Attenoside

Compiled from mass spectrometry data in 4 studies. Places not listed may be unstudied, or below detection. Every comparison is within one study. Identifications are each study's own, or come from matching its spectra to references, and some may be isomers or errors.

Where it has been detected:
leaf (Nicotiana attenuata); 2 studies
frass (Manduca sexta); 1 study
shoot (Nicotiana attenuata); 1 study
shoot (Nicotiana tabacum); 1 study

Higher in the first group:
simulated herbivory (wounding + M. sexta oral secretions, 72 h) vs unelicited 0 h, in leaves of Nicotiana attenuata inbred line plants: 2.6-fold (n=5)

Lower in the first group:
GGPPS silencing vs wild type, in leaves of 42-day-old elongated Nicotiana attenuata plants: 6.2-fold (n=5)
UGT91T1 silencing vs wild type, in leaves of 42-day-old elongated Nicotiana attenuata plants: 7.4-fold (n=5)